Metabolites detected in stored human apheresis platelet concentrates (positive-mode LC-MS)

Human apheresis platelet concentrates were stored either at 22°C with agitation, the standard practice, or at 4°C without agitation, and sampled repeatedly during up to a week of storage. Storage gradually impairs platelets, a process called the platelet storage lesion. The concentrates contain donor plasma and citrate anticoagulant alongside the platelets, so the measured metabolites come from both.

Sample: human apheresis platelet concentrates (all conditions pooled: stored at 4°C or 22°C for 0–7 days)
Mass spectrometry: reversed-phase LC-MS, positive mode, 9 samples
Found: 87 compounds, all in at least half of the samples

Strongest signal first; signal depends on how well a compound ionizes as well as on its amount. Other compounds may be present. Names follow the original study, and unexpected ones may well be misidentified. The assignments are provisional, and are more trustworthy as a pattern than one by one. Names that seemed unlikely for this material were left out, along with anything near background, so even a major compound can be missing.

1. Tryptophan
2. 2-Oxoglutaric acid
3. Phenylalanine
4. SM 34:1;O2
5. Uric acid
6. Tyrosine
7. Proline
8. Carnitine
9. PC 18:1_18:2
10. Hypoxanthine
11. MG 16:0
12. Glutamine
13. Creatinine
14. Methionine
15. Cholesterol
16. Lysine
17. Creatine
18. Choline
19. Glutamic acid
20. CAR 2:0
21. Arginine
22. Histidine
23. Methionine sulfoxide
24. Caffeine
25. Pyroglutamic acid
26. LPE 18:0
27. PC 18:0_20:5
28. Threonine
29. Nicotinamide
30. CAR 16:0
31. Citrulline
32. Indole-3-acetic acid
33. LPE 18:1
34. MG 18:0
35. Xanthine
36. Sphinganine
37. Phenylacetylglutamine
38. Ornithine
39. PC 18:0_18:1
40. AMP
41. Adenosine
42. Sphingosine
43. S1P
44. Cortisol
45. CAR 18:0
46. CAR 10:0
47. PC O-18:0/16:1
48. 1-Methylhistidine
49. Kynurenine
50. Asparagine
51. Theobromine
52. PC O-18:1/22:6
53. alpha-Tocopherol
54. LPE 18:2
55. SDMA
56. IMP
57. Uridine
58. MG 18:1
59. Pantothenic acid
60. N-Lactoyl-phenylalanine
61. PC O-18:1/18:1
62. CAR 3:0
63. Cortisone
64. Spermidine
65. CAR 16:1
66. Aspartic acid
67. LPE 22:5
68. gamma-Glu-Tyr
69. CAR 6:0
70. Cotinine
71. GMP
72. Gly-Pro
73. LPE 16:1
74. Leu-Pro
75. LPE 22:4
76. CAR 18:1
77. N2,N2-Dimethylguanosine
78. Retinol
79. Ala-Pro
80. UMP
81. PC 16:0_16:0
82. CMP
83. N4-Acetylcytidine
84. Cystine
85. 2-Phosphoglyceric acid
86. Dihomo-gamma-linolenic acid
87. Allantoin

Amino acids, especially tryptophan, phenylalanine and tyrosine, feature prominently alongside carnitine and acylcarnitines, purine breakdown products such as uric acid and hypoxanthine, and membrane lipids including sphingomyelin and phosphatidylcholines. Caffeine, theobromine and cotinine come from the donors' diet and smoking, carried in the plasma. Cortisol and cortisone are likewise plasma hormones, not platelet metabolites.